Cysteine

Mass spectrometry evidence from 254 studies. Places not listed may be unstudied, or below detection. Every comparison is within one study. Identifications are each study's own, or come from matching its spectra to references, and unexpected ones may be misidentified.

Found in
- blood plasma (Homo sapiens); 20 studies
- blood serum (Mus musculus); 15 studies
- blood serum (Homo sapiens); 13 studies
- feces (Mus musculus); 10 studies
- feces (Homo sapiens); 8 studies
- liver (Mus musculus); 8 studies
- urine (Homo sapiens); 6 studies
- blood plasma (Mus musculus); 6 studies
- kidney (Mus musculus); 4 studies
- heart (Mus musculus); 3 studies
- brain (Mus musculus); 3 studies
- cecal contents (Mus musculus); 3 studies
- gastrocnemius muscle (Mus musculus); 3 studies
- cultured cells (Saccharomyces cerevisiae); 3 studies
- cultured cells (Staphylococcus aureus); 3 studies
- cultured cells (Candida glabrata); 2 studies
- cultured cells (Chlamydomonas reinhardtii); 2 studies
- head (Drosophila melanogaster); 2 studies
- breast milk (Homo sapiens); 2 studies
- bone marrow-derived dendritic cells (Mus musculus); 2 studies
- colon contents (Mus musculus); 2 studies
- RAW264.7 cells (Mus musculus); 2 studies
- immortalized bone marrow-derived macrophages (Mus musculus); 2 studies
- quadriceps muscle (Mus musculus); 2 studies
- embryonic fibroblasts (Mus musculus); 2 studies
- liver (Oncorhynchus mykiss); 2 studies
- grain (Oryza sativa); 2 studies
- blood plasma (Ovis aries); 2 studies
- liver (Rattus norvegicus); 2 studies
- cultured cells (Streptococcus pneumoniae); 2 studies
- blood serum (Sus scrofa); 2 studies
- immature Sertoli cells (Sus scrofa); 2 studies
- bloodstream form (Trypanosoma brucei); 2 studies
- cultured cells (Acinetobacter baumannii); 1 study
- salivary gland (Aedes aegypti); 1 study
- leaf (Amaranthus caudatus); 1 study
- seed (Amaranthus caudatus); 1 study
- leaf (Amaranthus cruentus); 1 study
- seed (Amaranthus cruentus); 1 study
- leaf (Amaranthus hypochondriacus); 1 study
- seed (Amaranthus hypochondriacus); 1 study
- jejunal contents (Anas platyrhynchos); 1 study
- hindgut (Apis mellifera); 1 study
- seedling (Arabidopsis thaliana); 1 study
- cell suspension culture (Arabidopsis thaliana); 1 study
- aerial parts (Arabidopsis thaliana); 1 study
- coelomic fluid (Azumapecten farreri); 1 study
- taproot (Beta vulgaris); 1 study
- midgut (Bombyx mori); 1 study
- whole larva (Bombyx mori); 1 study
- liver (Bos grunniens); 1 study
- mammary gland (Bos taurus); 1 study
- mesophyll cells (Brassica napus); 1 study
- guard cells (Brassica napus); 1 study
- shoot (Brassica napus); 1 study
- cultured cells (Candidatus Fonsibacter ubiquis); 1 study
- blood serum (Capra hircus); 1 study
- ovary (Capra hircus); 1 study
- uterus (Capra hircus); 1 study
- cultured cells (Chaetoceros affinis); 1 study
- fruit pith (Citrus reticulata); 1 study
- root (Cucurbita pepo); 1 study
- intestinal contents (Cyprinus carpio); 1 study
- whole body (Drosophila melanogaster); 1 study
- third instar larva (Drosophila melanogaster); 1 study
- blood plasma (Equus caballus); 1 study
- cultured cells (Escherichia coli); 1 study
- feces (Felis catus); 1 study
- cecum (Gallus gallus); 1 study
- jejunal contents (Gallus gallus); 1 study
- feces (Gallus gallus); 1 study
- cultured cells (Gephyrocapsa oceanica); 1 study
- root (Glycine soja); 1 study
- HEK293 cells (Homo sapiens); 1 study
- liver (Homo sapiens); 1 study
- iPSC-derived cardiomyocytes (Homo sapiens); 1 study
- colorectal tumor (Homo sapiens); 1 study
- granulosa cells (Homo sapiens); 1 study
- KGN cells (Homo sapiens); 1 study
- follicular fluid (Homo sapiens); 1 study
- NCI-H28 cells (Homo sapiens); 1 study
- vaginal secretion (Homo sapiens); 1 study
- HCT116 cells (Homo sapiens); 1 study
- U2OS cells (Homo sapiens); 1 study
- dried blood spot (Homo sapiens); 1 study
- CD14+ monocytes (Homo sapiens); 1 study
- kidney (Homo sapiens); 1 study
- biliary organoids (Homo sapiens); 1 study
- Hep3B cells (Homo sapiens); 1 study
- SH-SY5Y cells (Homo sapiens); 1 study
- AGS cells (Homo sapiens with Helicobacter pylori); 1 study
- AGS cells (Homo sapiens with Helicobacter pylori with Latilactobacillus sakei); 1 study
- AGS cells (Homo sapiens); 1 study
- bronchial epithelial lining fluid (Homo sapiens); 1 study
- Ramos cells (Homo sapiens); 1 study
- B cells (Homo sapiens); 1 study
- B cells (Homo sapiens with Human gammaherpesvirus 4); 1 study
- PC-3M cells (Homo sapiens); 1 study
- ciPTEC cells (Homo sapiens); 1 study
- Calu-3 cells (Homo sapiens); 1 study
- blood plasma (Homo sapiens with Plasmodium falciparum); 1 study
- skin (Homo sapiens); 1 study
- patient-derived xenograft tumor (Homo sapiens with Mus musculus); 1 study
- breast tumor (Homo sapiens); 1 study
- meconium (Homo sapiens); 1 study
- leukocytes (Homo sapiens); 1 study
- THP-1 cells (Homo sapiens); 1 study
- MIA PaCa-2 cells (Homo sapiens); 1 study
- MCF-7 cells (Homo sapiens); 1 study
- MDA-MB-231 cells (Homo sapiens); 1 study
- HSC-3 cells (Homo sapiens); 1 study
- activated T cells (Homo sapiens); 1 study
- glioblastoma xenograft (Homo sapiens with Mus musculus); 1 study
- nasal mucus (Homo sapiens); 1 study
- HepG2 cells (Homo sapiens); 1 study
- Jurkat cells (Homo sapiens); 1 study
- MOLT-16 cells (Homo sapiens); 1 study
- ascending aorta (Homo sapiens); 1 study
- pancreas (Homo sapiens); 1 study
- Panc 10.05 cells (Homo sapiens); 1 study
- synovial fluid (Homo sapiens); 1 study
- leaf (Hordeum vulgare); 1 study
- ISE6 cells (Ixodes scapularis); 1 study
- ISE6 cells (Ixodes scapularis with Anaplasma phagocytophilum); 1 study
- ISE6 cells (Ixodes scapularis with Borrelia burgdorferi); 1 study
- ISE6 cells (Ixodes scapularis with Rickettsia buchneri); 1 study
- cultured cells (Klebsiella pneumoniae); 1 study
- cultured cells (Lactiplantibacillus plantarum); 1 study
- intestinal contents (Larimichthys crocea); 1 study
- anterior insular cortex (Macaca fascicularis); 1 study
- parietal cortex (Macaca fascicularis); 1 study
- primary visual cortex (Macaca fascicularis); 1 study
- hepatopancreas (Macrobrachium nipponense); 1 study
- seed (Medicago truncatula); 1 study
- glioblastoma (Mus musculus); 1 study
- chondrocytes (Mus musculus); 1 study
- duodenal contents (Mus musculus); 1 study
- jejunal contents (Mus musculus); 1 study
- ileal contents (Mus musculus); 1 study
- femur (Mus musculus); 1 study
- eosinophils (Mus musculus); 1 study
- jejunum (Mus musculus); 1 study
- intestinal contents (Mus musculus); 1 study
- colon (Mus musculus); 1 study
- MSIE cells (Mus musculus); 1 study
- mammary epithelial organoids (Mus musculus); 1 study
- liver tumor (Mus musculus); 1 study
- lung (Mus musculus); 1 study
- small intestinal content (Mus musculus); 1 study
- lens (Mus musculus); 1 study
- lens fiber cells (Mus musculus); 1 study
- epididymal white adipose tissue (Mus musculus); 1 study
- skeletal muscle (Mus musculus); 1 study
- visceral white adipose tissue (Mus musculus); 1 study
- bone marrow-derived macrophages (Mus musculus); 1 study
- embryonic stem cells (Mus musculus); 1 study
- prostate (Mus musculus); 1 study
- placenta (Mus musculus); 1 study
- fetal serum (Mus musculus); 1 study
- Th1 cells (Mus musculus); 1 study
- cerebral cortex (Mus musculus); 1 study
- induced renal tubular epithelial cells (Mus musculus); 1 study
- mIMCD-3 cells (Mus musculus); 1 study
- uterus (Mus musculus); 1 study
- striatum (Mus musculus); 1 study
- spleen (Mus musculus); 1 study
- spleen (Mus musculus with Vibrio parahaemolyticus); 1 study
- head kidney monocytes/macrophages (Oreochromis niloticus); 1 study
- blood plasma (Oryctolagus cuniculus); 1 study
- abdominal aorta (Oryctolagus cuniculus); 1 study
- longissimus dorsi muscle (Ovis aries); 1 study
- rhizome (Paris fargesii); 1 study
- rhizome (Paris forrestii); 1 study
- hepatopancreas (Penaeus vannamei); 1 study
- mycelium (Phytophthora nicotianae); 1 study
- root (Populus tremula × Populus tremuloides); 1 study
- cultured cells (Prymnesium polylepis); 1 study
- cecal content (Rattus norvegicus); 1 study
- blood serum (Rattus norvegicus); 1 study
- esophagus (Rattus norvegicus); 1 study
- blood plasma (Rattus norvegicus); 1 study
- feces (Rattus norvegicus); 1 study
- kidney (Rattus norvegicus); 1 study
- feces (Rhinolophus ferrumequinum); 1 study
- cultured cells (Ruegeria pomeroyi); 1 study
- ovary (Solanum lycopersicum); 1 study
- cultured cells (Streptococcus pyogenes); 1 study
- embryo (Strongylocentrotus purpuratus); 1 study
- jejunum (Sus scrofa); 1 study
- liver (Sus scrofa); 1 study
- heart (Sus scrofa); 1 study
- Sertoli cells (Sus scrofa); 1 study
- cultured cells (Synechococcus sp.); 1 study
- cultured cells (Thalassiosira pseudonana); 1 study
- leaf (Vitis vinifera); 1 study
- hindgut (microbial community with Apis mellifera); 1 study
- hot spring microbial mat (microbial community); 1 study

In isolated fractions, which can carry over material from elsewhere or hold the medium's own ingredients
- cultured cells, culture medium (Escherichia coli); 1 study
- cultured cells, culture medium (Lacticaseibacillus rhamnosus); 1 study
- cultured cells, culture medium (Lactiplantibacillus plantarum); 1 study
- cultured cells, culture medium (Limosilactobacillus fermentum); 1 study
- MSIE cells, culture medium (Mus musculus); 1 study
- mammary epithelial organoids, culture medium (Mus musculus); 1 study
- mammary gland, culture medium (Mus musculus); 1 study
- adipocytes differentiated from stromal vascular cells, culture medium (Mus musculus); 1 study

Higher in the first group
- 1 mM L-asparagine vs unsupplemented, both ASN2 deletion — Candida glabrata cells cultured in DMEM for 3 h — 14× (n=6)
- Sphingomonas paucimobilis-conditioned vs uninoculated LB medium — LB broth culture supernatant for Sphingomonas paucimobilis — 2.7× (n=3)
- nitrogen stress vs nutrient replete — cultured cells of the raphidophyte Heterosigma akashiwo CCMP2393 — 1.7× (n=3)
- nitrogen stress vs nutrient replete — cultured cells of the haptophyte Prymnesium (Chrysochromulina) polylepis CCMP1757 — 4× (n=3)
- pooled human serum (2 h) vs RPMI 1640 medium, strain AJ218 — cells of Klebsiella pneumoniae clinical isolate AJ218 — 3.5× (n=6)
- pooled human serum (2 h) vs RPMI 1640 medium, strain KPC2 — cells of Klebsiella pneumoniae clinical isolate KPC2 — 2.2× (n=6)
- infants vs their mothers — human feces — 2.8× (n=65)
- glucose deprivation (14 h) vs high glucose — human HSC-3 oral squamous cell carcinoma cells — 1.9× (n=5)
- cholecystectomy vs sham operation (6 weeks after surgery) — jejunum of C57BL/6 mice — 4.9× (n=8)
- cigarette smoke vs filtered air, 3 months — lung of female ApoE-/- mice — 1.6× (n=9)
- cigarette smoke vs filtered air, 6 months — lung of female ApoE-/- mice — 1.9× (n=9)
- pollinated vs unpollinated, 2 days after anthesis, wild type — ovaries of Solanum lycopersicum cv. Micro-Tom plants — 2.1× (n=6)
- pollinated vs unpollinated, 4 days after anthesis, wild type — ovaries of Solanum lycopersicum cv. Micro-Tom plants — 2.6× (n=6)
- procera mutant vs wild type, at anthesis — ovaries of Solanum lycopersicum cv. Micro-Tom plants — 1.5× (n=6)
- procera mutant vs wild type, unpollinated, 2 days after anthesis — ovaries of Solanum lycopersicum cv. Micro-Tom plants — 3× (n=6)
- procera mutant vs wild type, unpollinated, 4 days after anthesis — ovaries of Solanum lycopersicum cv. Micro-Tom plants — 3.7× (n=6)
- high-fat diet vs control diet, both wild type — dorsolateral prostate lobes of 24-week-old FVB mice — 1.8× (n=6)
- barren-tolerant ecotype GS2 vs common ecotype GS1, both under control potassium — roots of wild soybean (Glycine soja) plants — 2.1× (n=4)
- hydrogen-rich water vs water, both with 200 mM NaCl (1 day) — roots of Cucurbita pepo cv. Xinhu 105 seedlings — 1.8× (n=3)
- heat 45 °C for 5 h vs unstressed control — whole 11-day-old Arabidopsis thaliana Col-0 seedlings grown on agar plates — 240× (n=3)
- primed heat (38 °C then 45 °C) vs unstressed control — whole 11-day-old Arabidopsis thaliana Col-0 seedlings grown on agar plates — 310× (n=3)
- water deficit (2 h air desiccation) vs unstressed control — whole 11-day-old Arabidopsis thaliana Col-0 seedlings grown on agar plates — 28× (n=3)
- 2-day recovery after heat vs unstressed control — whole 11-day-old Arabidopsis thaliana Col-0 seedlings grown on agar plates — 2.3× (n=3)
- deoxynivalenol vs water mock at 48 h, cultivar Remus — treated spikelets with rachis from flowering ears of Triticum aestivum — 1.8× (n=5)
- deoxynivalenol vs water mock at 96 h, cultivar Remus — treated spikelets with rachis from flowering ears of Triticum aestivum — 4.4× (n=5)
- deoxynivalenol vs water mock at 96 h, near-isogenic line C1 — treated spikelets with rachis from flowering ears of Triticum aestivum — 2.3× (n=5)
- deoxynivalenol vs water mock at 96 h, near-isogenic line C2 — treated spikelets with rachis from flowering ears of Triticum aestivum — 4.2× (n=4); this study has 3 more such comparisons

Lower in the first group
- forskolin (1 µM, days 5–6 of differentiation) vs untreated — serum-free medium conditioned for 24 h on white adipocytes differentiated in culture from adipose stromal vascular cells of C57BL/6J mice — 1.6× (n=3)
- creatine supplementation vs none, both LPS-stimulated in dialyzed-serum medium — LPS-stimulated bone marrow-derived dendritic cells of mice — 2× (n=3)
- uric acid (6400 µmol/L, 48 h) vs MRS medium alone — conditioned MRS medium of Lacticaseibacillus rhamnosus M2b cultures — 1.8× (n=6)
- ASN2 deletion vs wild type — Candida glabrata cells cultured in DMEM for 3 h — 24× (n=6)
- human serum vs RPMI medium — Staphylococcus aureus strain BPH2819 cells — 2.4× (n=6)
- human serum vs RPMI medium — Staphylococcus aureus strain BPH2900 cells — 3.9× (n=6)
- human serum vs RPMI medium — Staphylococcus aureus strain BPH2947 cells — 1.6× (n=6)
- nitrogen deprivation 12 h vs 0 h — cell-wall deficient Chlamydomonas reinhardtii CC-400 cw15 cells grown in light in TAP medium — 2.2× (n=3)
- nitrogen deprivation 24 h vs 0 h — cell-wall deficient Chlamydomonas reinhardtii CC-400 cw15 cells grown in light in TAP medium — 3.9× (n=3)
- 30% alcohol (8 weeks) vs no alcohol — duodenal contents of male C57BL/6 mice — 14× (n=6)
- Pkm2 knockout (4-hydroxytamoxifen-induced Cre-ER) vs wild type — immortalized mouse embryonic fibroblasts (Pkm2 floxed, Cre-ER) — 1.6× (n=4)
- bacterial colonization vs germ-free, at 9 weeks — feces of gnotobiotic C57BL/6J mice — 5.7× (n=4)
- bacteria plus yeast colonization vs germ-free, at 9 weeks — feces of gnotobiotic C57BL/6J mice — 4.1× (n=4)
- bacteria plus yeasts vs yeasts alone, at 4 weeks — feces of gnotobiotic C57BL/6J mice — 3.2× (n=3)
- 2.5 mM metformin vs untreated (48 h), both in 5 mM glucose — human HepG2 hepatocellular carcinoma cells — 2.7× (n=6)
- erastin vs no erastin, both in glucose-free medium (14 h) — human HSC-3 oral squamous cell carcinoma cells — 4.9× (n=5)
- cultivar Hopi Red Dye vs Golden Giant — leaves of 2-month-old greenhouse-grown Amaranthus cruentus plants — 1.6× (n=3)
- smoking cessation after 3 months vs continued cigarette smoke, 6 months — lung of female ApoE-/- mice — 1.8× (n=9)
- prolonged 300 mM mannitol vs water, lhy-10 RNAi line — roots of potted hybrid aspen (Populus tremula × P. tremuloides) plants — 5.2× (n=4)
- prolonged 300 mM mannitol vs water, gi-13 RNAi line — roots of potted hybrid aspen (Populus tremula × P. tremuloides) plants — 4.6× (n=4)
- cultivar Hopi Red Dye vs Golden Giant — mature grains of Amaranthus cruentus — 1.9× (n=3)

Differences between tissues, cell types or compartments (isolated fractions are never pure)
- colonic vs duodenal contents, control mice — Mus musculus — 13× lower (n=6)